Title: Fecal metabolites of Collaborative Cross mice housed at a second facility and fed their original chow

Mice from several Collaborative Cross strains, a genetically diverse panel bred from eight founder strains, were moved from their breeding facility to a second animal facility. In this diet experiment they stayed on the standard chow of the original facility after the move. Feces were collected, extracted with cold methanol, derivatized and profiled by untargeted GC-MS.

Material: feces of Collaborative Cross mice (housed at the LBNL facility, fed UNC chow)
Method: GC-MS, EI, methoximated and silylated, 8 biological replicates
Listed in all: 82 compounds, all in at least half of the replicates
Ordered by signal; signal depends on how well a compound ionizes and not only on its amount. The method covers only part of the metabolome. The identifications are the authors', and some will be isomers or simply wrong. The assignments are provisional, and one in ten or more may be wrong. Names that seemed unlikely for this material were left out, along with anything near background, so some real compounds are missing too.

Palmitic acid; Linoleic acid; Urea; Glycerol; Stearic acid; Arabinose; Xylose; Glucose; Galactose; 5-Aminopentanoic acid; Cholesterol; Oleic acid; Valine; beta-Sitosterol; Uracil; Ribose; 5-Hydroxyindoleacetic acid; Fucose; Sucrose; Myristic acid; Isoleucine; alpha-Tocopherol; 1-Hexadecanol; Glutamic acid; Behenic acid; 3-(3-Hydroxyphenyl)propanoic acid; Hydrocinnamic acid.
Cellobiose; N-Acetylmannosamine; Leucine; Lactic acid; 11-Eicosenoic acid; Methionine; Coprostanol; Nicotinic acid; Stigmasterol; Campesterol; Sebacic acid; Hypoxanthine; Proline; Pipecolic acid; 3-Hydroxyphenylacetic acid; Palmitoleic acid; Adenine; Alanine; Batyl alcohol; Pyroglutamic acid; 4-Hydroxyphenylacetic acid; Glycerol 3-phosphate; Maltose; Heptadecanoic acid; MG 16:0; Sphingosine; Mannose.
Glycine; 4-Guanidinobutanoic acid; 2-Hydroxy-3-methylbutyric acid; 3-Hydroxybutyric acid; Serine; Thymine; Fructose; Threonine; Pantothenic acid; Mannitol; Sphinganine; Creatinine; Succinic acid; 2-Hydroxybutyric acid; Pyruvic acid; Glyceric acid; Threitol; Arachidic acid; 3-Aminoisobutyric acid; Cysteine; Benzoic acid; Malic acid; Pseudouridine; Glycolic acid; Capric acid; Hydroxyproline; 3-Methyl-2-oxobutanoic acid.
Lysine.

Palmitic and linoleic acids lead the list, followed by urea, glycerol, stearic acid and the plant pentoses arabinose and xylose. Plant sterols such as beta-sitosterol, campesterol and stigmasterol appear alongside coprostanol, a product of gut bacteria reducing cholesterol. Fecal metabolites reflect both the undigested diet and microbial metabolism.